Metabolite changes in mung bean sour liquid after 12 h versus 1 h of fermentation (positive-mode LC-MS)

Mung bean sour liquid is a traditional Chinese fermented food, made from mung bean (Vigna radiata) material soaked and spontaneously fermented by a microbial community dominated by lactic acid bacteria such as Lactobacillus and Lactococcus. Independent production batches from a traditional workshop were sampled early (1 h) and mid-way (12 h) through fermentation at cool ambient temperature (5-10 °C). The liquid was profiled by untargeted reversed-phase LC-MS in positive ion mode.

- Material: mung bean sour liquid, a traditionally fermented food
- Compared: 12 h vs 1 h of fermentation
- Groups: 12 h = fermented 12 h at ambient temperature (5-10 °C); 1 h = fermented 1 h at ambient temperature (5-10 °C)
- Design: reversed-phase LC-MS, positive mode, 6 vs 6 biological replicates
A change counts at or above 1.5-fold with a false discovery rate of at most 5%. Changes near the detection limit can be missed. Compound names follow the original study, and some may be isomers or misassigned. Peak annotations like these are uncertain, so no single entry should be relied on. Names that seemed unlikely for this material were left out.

Of 45 compounds tested, 17 were higher and 6 lower in “12 h” than in “1 h”.

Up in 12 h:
{"Molecule": "Phe-Ile", "Fold": "11×", "Same direction in": "6/6"}
{"Molecule": "Phe-Lys", "Fold": "11×", "Same direction in": "6/6"}
{"Molecule": "Val-Phe", "Fold": "6.1×", "Same direction in": "6/6"}
{"Molecule": "Val-Arg", "Fold": "4.3×", "Same direction in": "6/6"}
{"Molecule": "Lys-Val", "Fold": "3.1×", "Same direction in": "6/6"}
{"Molecule": "13-HODE", "Fold": "3×", "Same direction in": "6/6"}
{"Molecule": "LPC 18:0", "Fold": "2.3×", "Same direction in": "6/6"}
{"Molecule": "Val-Ile", "Fold": "2.3×", "Same direction in": "6/6"}
{"Molecule": "LPC 18:2", "Fold": "2.1×", "Same direction in": "6/6"}
{"Molecule": "Pro-Val", "Fold": "1.9×", "Same direction in": "6/6"}
{"Molecule": "His-Val", "Fold": "1.7×", "Same direction in": "6/6"}
{"Molecule": "9-OxoODE", "Fold": "1.6×", "Same direction in": "6/6"}
{"Molecule": "LPC 18:3", "Fold": "1.6×", "Same direction in": "6/6"}
{"Molecule": "Ser-Leu", "Fold": "1.5×", "Same direction in": "6/6"}
{"Molecule": "Tyr-Leu", "Fold": "1.5×", "Same direction in": "6/6"}
{"Molecule": "Ile-Ile", "Fold": "1.5×", "Same direction in": "6/6"}
{"Molecule": "LPC 18:1", "Fold": "1.5×", "Same direction in": "6/6"}

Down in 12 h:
{"Compound": "Adenine", "Fold": "18×", "Same direction in": "6/6"}
{"Compound": "Uracil", "Fold": "17×", "Same direction in": "6/6"}
{"Compound": "gamma-Glu-Cys", "Fold": "2.1×", "Same direction in": "6/6"}
{"Compound": "Pyroglutamic acid", "Fold": "2.1×", "Same direction in": "6/6"}
{"Compound": "Adenosine", "Fold": "1.8×", "Same direction in": "6/6"}
{"Compound": "gamma-Glu-Leu", "Fold": "1.6×", "Same direction in": "6/6"}

Many of the rising compounds are short peptides rich in hydrophobic and basic residues, such as Phe-Ile, Phe-Lys and Val-Phe, which fits breakdown of bean protein during fermentation. Adenine and uracil fall sharply, and adenosine and the γ-glutamyl peptides γ-Glu-Cys and γ-Glu-Leu decline more modestly, while oxidized linoleic acid products (13-HODE, 9-OxoODE) and lysophosphatidylcholines rise. Dipeptide names come from mass and fragmentation in an untargeted survey, so residue order and Leu/Ile assignments are tentative.